Liver lipid changes in ICR mice on a high-fat versus control diet (negative-ion mode)

Male ICR mice were fed a high-fat diet or a control diet, and both groups received daily saline gavage for 8 weeks, after which their livers were analysed. The high-fat diet is used here as a model of hyperlipidemia and fatty liver. Lipids were measured by reverse-phase LC-MS/MS in negative-ion mode.

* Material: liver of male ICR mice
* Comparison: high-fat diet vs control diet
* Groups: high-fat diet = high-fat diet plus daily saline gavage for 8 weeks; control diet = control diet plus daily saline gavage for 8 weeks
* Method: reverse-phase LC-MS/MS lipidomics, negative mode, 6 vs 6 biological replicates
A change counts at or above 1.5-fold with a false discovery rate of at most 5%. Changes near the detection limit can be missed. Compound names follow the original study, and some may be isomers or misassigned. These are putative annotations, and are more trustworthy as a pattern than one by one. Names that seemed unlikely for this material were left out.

Of 38 compounds compared, 3 were higher and 5 lower in “high-fat diet” than in “control diet”.

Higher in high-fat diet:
LPI 18:2: 2.8x, 6/6 agree; PI 18:0_18:2: 2.1x, 6/6 agree; PS 16:0_22:6: 2.1x, 6/6 agree.

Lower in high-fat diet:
FA 22:4: 2.9x, 6/6 agree; CL 18:1_18:1_18:2_18:2: 1.9x, 6/6 agree; CL 16:1_18:2_18:2_18:2: 1.9x, 6/6 agree; CL 18:1_18:2_18:2_18:2: 1.7x, 6/6 agree; PE P-16:0/18:2: 1.5x, 6/6 agree.

Several cardiolipins built mainly from linoleoyl chains are lower on the high-fat diet, as is free docosatetraenoic acid (22:4). Linoleate-containing phosphatidylinositol and its lyso form rise. Acyl-chain shifts like these can partly reflect the fatty acid make-up of the diet itself.